== BMP 36:4 ==

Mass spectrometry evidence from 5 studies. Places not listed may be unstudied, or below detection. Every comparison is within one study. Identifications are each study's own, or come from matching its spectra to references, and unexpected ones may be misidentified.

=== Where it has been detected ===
CHO-K1 cells (Cricetulus griseus) — 1 study
skeletal muscle (Homo sapiens) — 1 study
heart left ventricle (Homo sapiens) — 1 study
heart (Mus musculus) — 1 study
brown adipose tissue (Mus musculus) — 1 study

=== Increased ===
heart of mice; nicotinamide riboside chow (8 weeks) vs control chow, wild type: 4.3x (n=5)
heart of mice; nicotinamide riboside chow (8 weeks) vs control chow, Taz knockout: 4.9x (n=6)